Title: Metabolites in healthy human liver from adolescents and young adults (reversed-phase C18, negative ion mode)

Liver samples resected from children and young adults without liver disease, taken from several sources, served as controls in a study of Fontan-associated liver disease. That disease is fibrosis of the liver that follows the Fontan operation for single-ventricle heart defects. Extracts were separated on a C18 reversed-phase column and analysed by high-resolution mass spectrometry in negative ion mode.

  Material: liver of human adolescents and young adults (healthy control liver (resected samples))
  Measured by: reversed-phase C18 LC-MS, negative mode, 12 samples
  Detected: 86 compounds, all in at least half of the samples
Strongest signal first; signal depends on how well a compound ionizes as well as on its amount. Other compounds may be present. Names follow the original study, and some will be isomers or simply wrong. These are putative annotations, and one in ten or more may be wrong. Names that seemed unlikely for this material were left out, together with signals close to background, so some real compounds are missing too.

1. Lactic acid
2. Glycerol 3-phosphate
3. Phosphate
4. Malic acid
5. Glutamic acid
6. Xanthine
7. Ascorbic acid
8. Glucose
9. Taurine
10. LPE 18:0
11. Hypoxanthine
12. Aspartic acid
13. LPE 16:0
14. AMP
15. Glutamine
16. Nicotinic acid
17. Phosphoethanolamine
18. LPE 20:4
19. Uric acid
20. UMP
21. Uridine or Pseudouridine
22. Histidine
23. Ribulose 5-phosphate
24. Glycochenodeoxycholic acid
25. LPE 18:1
26. Glycerophosphoglycerol
27. Pyrophosphate
28. N-Acetylglutamic acid
29. N-Acetylneuraminic acid
30. Hippuric acid
31. Threonic acid
32. Glyceric acid
33. Glycocholic acid
34. Adenine
35. Ophthalmic acid
36. Glucuronic acid
37. LPE 18:2
38. LPE 22:6
39. Glycodeoxycholic acid
40. UDP-N-acetylglucosamine
41. Asparagine
42. GMP
43. Pantothenic acid
44. Serine
45. N-Acetylalanine
46. LPE 22:5
47. Phenylacetylglutamine
48. IMP
49. N-Acetylglucosamine 1-phosphate
50. 2-Aminoadipic acid
51. ADP
52. Threonine
53. Creatine
54. Uracil
55. Cystathionine
56. NADH
57. CMP
58. 3-Hydroxybutyric acid
59. Citric acid
60. Guanosine
61. Glucosamine 6-phosphate
62. Xanthosine
63. LPE 20:3
64. FAD
65. Phenylalanine
66. 2-Oxoglutaric acid
67. PG 16:0_18:1
68. Pentose
69. 4'-Phosphopantothenic acid
70. UDP-glucuronic acid
71. 3-Phosphoglyceric acid
72. N-Acetylaspartic acid
73. LPE P-16:0
74. Phosphoserine
75. Fructose 1,6-bisphosphate
76. Phosphocreatine
77. gamma-Glu-Leu
78. N-Acetylmethionine
79. Arachidonic acid
80. N6-Acetyllysine
81. gamma-Glu-Val
82. 13-HODE
83. Pyridoxamine 5'-phosphate
84. Oleic acid
85. Palmitic acid
86. Biotin

Lactic acid, glycerol 3-phosphate, phosphate and malic acid lead the list, and a series of lysophosphatidylethanolamines with saturated and polyunsaturated chains is prominent. Glycine-conjugated bile acids, including glycochenodeoxycholic, glycocholic and glycodeoxycholic acids, are detected as expected for liver. Xanthine and hypoxanthine may partly reflect purine breakdown in tissue before freezing.